# Salivary lipids in young men before and after a 45-minute strenuous hike in wildland firefighter gear

Wildland firefighters carried 9 to 20 kg of gear on a 45-minute strenuous hike over hilly terrain. Saliva was dripped into tubes after the mouth had been rinsed with water, both before the hike and within 10 minutes after it. Lipids were then measured by reverse-phase LC-MS/MS in negative ion mode.

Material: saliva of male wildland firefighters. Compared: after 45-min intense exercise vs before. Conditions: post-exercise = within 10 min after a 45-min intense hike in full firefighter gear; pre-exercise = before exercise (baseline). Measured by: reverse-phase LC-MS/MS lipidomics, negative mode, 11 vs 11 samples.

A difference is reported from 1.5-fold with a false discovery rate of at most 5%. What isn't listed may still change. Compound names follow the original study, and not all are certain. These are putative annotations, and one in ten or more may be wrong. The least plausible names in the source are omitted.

Of 149 compounds tested, 1 was higher and none lower in “post-exercise” than in “pre-exercise”.

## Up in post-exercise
metabolite	fold_change	consistent_replicates	q
LPI 20:4	3.6-fold	11/11	0.006

Among the salivary lipids measured, the lysophosphatidylinositol carrying arachidonic acid (LPI 20:4) rose clearly after exercise. Lysophospholipids like this one arise when phospholipase A cleaves membrane phospholipids. Saliva flow and composition change with exertion and fluid loss, so shifts in this fluid may partly reflect concentration rather than production.